Title: SM 30:1;O2

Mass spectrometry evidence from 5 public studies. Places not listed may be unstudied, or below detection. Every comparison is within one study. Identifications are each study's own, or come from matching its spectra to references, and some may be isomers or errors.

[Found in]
blood plasma (Homo sapiens)  2 studies
A549 cells (Homo sapiens)  1 study
breast milk (Homo sapiens)  1 study
blood serum (Homo sapiens)  1 study